== 7alpha-Hydroxy-12-oxo-5beta-cholan-24-oic acid ==

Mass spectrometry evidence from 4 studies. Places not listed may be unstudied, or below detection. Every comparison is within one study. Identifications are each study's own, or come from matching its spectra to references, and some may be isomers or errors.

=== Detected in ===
- feces (Mus musculus): 2 studies
- feces (Homo sapiens): 1 study
- feces (Rattus norvegicus): 1 study